Dissolved metabolites in Caribbean reef seawater after 24 h dark incubation with or without picoplankton

Seawater was collected just above a reef in St. John, US Virgin Islands. It was either passed through a 0.1 µm filter to remove microbes, or through a 1 µm filter that removes larger phytoplankton and grazers but keeps bacteria, archaea and picophytoplankton. Bottles of each were incubated in the dark for 24 h. The water was then re-filtered at 0.2 µm, acidified, concentrated on PPL solid-phase resin, and quantified by targeted LC-MS/MS against authentic standards. The samples are the unamended control bottles from three metabolite-addition experiments run on different days.

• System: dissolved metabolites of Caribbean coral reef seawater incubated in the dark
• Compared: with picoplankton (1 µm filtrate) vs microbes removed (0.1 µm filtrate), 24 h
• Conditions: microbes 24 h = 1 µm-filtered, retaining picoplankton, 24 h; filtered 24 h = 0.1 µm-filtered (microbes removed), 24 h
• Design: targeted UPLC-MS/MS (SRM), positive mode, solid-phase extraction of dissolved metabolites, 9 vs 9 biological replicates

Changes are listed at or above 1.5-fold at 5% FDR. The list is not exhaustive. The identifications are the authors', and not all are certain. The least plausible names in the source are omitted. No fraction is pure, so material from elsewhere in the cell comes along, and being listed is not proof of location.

Of 17 compounds tested, none was higher and 3 lower in “microbes 24 h” than in “filtered 24 h”.

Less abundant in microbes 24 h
Metabolite,Fold,Consistent replicates,q
S-Adenosylhomocysteine,2.6-fold,6/6,0.02
Isoleucine,2.5-fold,3/3,0.02
Guanine,2-fold,3/3,0.002

S-adenosylhomocysteine, isoleucine and guanine fell with microbes present; they are small labile molecules that heterotrophic bacteria readily use. Their lower levels fit removal by the microbial community over the incubation. The nine replicates per condition are triplicate bottles from each of three seawater collections on different days, not nine independent samples. PPL resin retains small polar compounds only partially, so values were corrected for extraction efficiency.